**Liver bile acids in high-fat-diet rats given phytosterols versus vehicle**

Hyperlipidemic male Sprague-Dawley rats on a high-fat diet received plant sterols (500 mg/kg/day) or carboxymethylcellulose vehicle by daily gavage for 13 weeks. Liver bile acids were then measured by targeted mass spectrometry. Phytosterols are cholesterol-like plant compounds that limit intestinal cholesterol absorption. The study proposes that they also reduce gut bacterial bile salt hydrolase activity, which removes the glycine or taurine from conjugated bile acids, and so reshape the bile acid pool returning to the liver.

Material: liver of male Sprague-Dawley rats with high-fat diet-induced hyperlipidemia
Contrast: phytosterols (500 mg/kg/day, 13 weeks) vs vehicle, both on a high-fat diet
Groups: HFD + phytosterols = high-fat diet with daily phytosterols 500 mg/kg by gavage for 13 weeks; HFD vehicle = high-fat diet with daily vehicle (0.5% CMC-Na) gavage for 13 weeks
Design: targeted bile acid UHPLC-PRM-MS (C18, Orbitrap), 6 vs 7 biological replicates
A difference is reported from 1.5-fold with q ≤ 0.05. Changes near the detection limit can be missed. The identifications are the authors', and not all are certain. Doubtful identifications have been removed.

Of 24 compounds tested, 5 were higher and 3 lower in “HFD + phytosterols” than in “HFD vehicle”.

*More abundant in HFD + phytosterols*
Glycohyodeoxycholic acid  780×, 6/6 agree, q=4e-06
Hyodeoxycholic acid  270×, 6/6 agree, q=3e-07
Tauro-omega-muricholic acid  210×, 6/6 agree, q=0.005
Taurohyodeoxycholic acid  29×, 6/6 agree, q=0.005
Taurolithocholic acid  23×, 6/6 agree, q=0.04

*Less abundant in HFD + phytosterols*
alpha-Muricholic acid  59×, 5/6 agree, q=0.005
Isodeoxycholic acid  16×, 6/6 agree, q=0.04
Taurochenodeoxycholic acid  2×, 6/6 agree, q=0.04

Hyodeoxycholic acid and its glycine and taurine conjugates all rise, along with tauro-omega-muricholic acid; these 6-hydroxylated species arise partly through gut bacterial metabolism of muricholates. The very large folds for glycohyodeoxycholic and hyodeoxycholic acid reflect levels near the limit of detection in vehicle-treated livers, so the sizes of these changes are imprecise. Alpha-muricholic acid and taurochenodeoxycholic acid fall.